# Salivary metabolites (HILIC) in young adults with moderate-to-severe permanent-tooth caries versus caries-free peers

Whole saliva was collected from Chinese college students and profiled with a widely targeted LC-MS/MS panel on a HILIC amide column. Caries status was set by dental examination with the DMFT index (decayed, missing and filled teeth). The caries group had moderate-to-severe experience (DMFT above 3) and was compared with caries-free students. Participants fasted and rinsed with sterile water before sampling, and none had fluorosis, periodontitis, systemic disease or recent antibiotic use.

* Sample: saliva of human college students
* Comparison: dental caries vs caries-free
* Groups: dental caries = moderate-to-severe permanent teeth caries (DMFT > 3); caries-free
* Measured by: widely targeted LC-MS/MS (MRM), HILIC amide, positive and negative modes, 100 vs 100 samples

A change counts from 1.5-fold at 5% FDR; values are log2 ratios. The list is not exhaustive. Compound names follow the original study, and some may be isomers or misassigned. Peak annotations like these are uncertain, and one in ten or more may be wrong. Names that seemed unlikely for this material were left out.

Of 143 compounds tested, none was higher and 1 lower in “dental caries” than in “caries-free”.

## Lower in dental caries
* 4-Acetamidobutanoic acid | -5.7, 99/100 agree, q=5e-10

4-Acetamidobutanoic acid is an intermediate in the breakdown of putrescine to GABA, formed through acetylation, oxidative deamination and aldehyde dehydrogenase steps. It is lower in the saliva of people with caries. Saliva mixes host secretions with products of oral bacteria, so its source here cannot be assigned from these data alone.